Title: Lipid composition of purified tick-borne encephalitis virus particles grown in human SK-N-SH cells

Tick-borne encephalitis virus is an enveloped flavivirus. It acquires its lipid envelope when the nucleocapsid buds through the endoplasmic reticulum membrane of the host cell, so the envelope lipids come from the host. Virus released from infected human SK-N-SH neuroblastoma cells was collected 72 hours after infection, precipitated with polyethylene glycol and purified on sucrose gradients. Lipid extracts were then profiled by reverse-phase liquid chromatography–mass spectrometry in positive ion mode.

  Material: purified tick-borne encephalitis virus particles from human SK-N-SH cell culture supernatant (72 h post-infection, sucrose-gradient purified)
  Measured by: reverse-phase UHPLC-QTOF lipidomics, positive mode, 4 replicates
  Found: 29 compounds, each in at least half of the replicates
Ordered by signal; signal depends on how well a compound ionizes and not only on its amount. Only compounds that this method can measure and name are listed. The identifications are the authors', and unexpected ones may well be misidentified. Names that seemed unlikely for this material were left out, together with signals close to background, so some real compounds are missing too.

Rank	Name
1	PC 34:1
2	PC 36:2
3	PC 32:1
4	PC 34:2
5	PC 36:1
6	PC 32:0
7	PC 30:0
8	PC O-34:1
9	PC 36:3
10	PC 34:0
11	PC 38:5
12	PC 36:4
13	PC 32:2
14	PC 38:3
15	PC 38:4
16	PC 38:6
17	PI 38:4
18	PC 40:6
19	PC O-32:0
20	PC 40:5
21	PC O-34:2
22	PC O-32:1
23	PI 38:3
24	PE 36:2
25	Cer 18:1;O2/16:0
26	PS 36:1
27	PS 34:1
28	PE 38:5
29	PS 36:2

Phosphatidylcholine species dominate the list, led by PC 34:1 and PC 36:2, with several ether-linked PC species also present. The negatively charged lipids phosphatidylinositol and phosphatidylserine were detected at lower intensities, together with a few phosphatidylethanolamines and a ceramide. Because ionization efficiency in positive mode differs strongly between lipid classes, intensities are comparable within a class but not between classes. Sucrose-gradient bands may also carry some extracellular vesicles from the culture.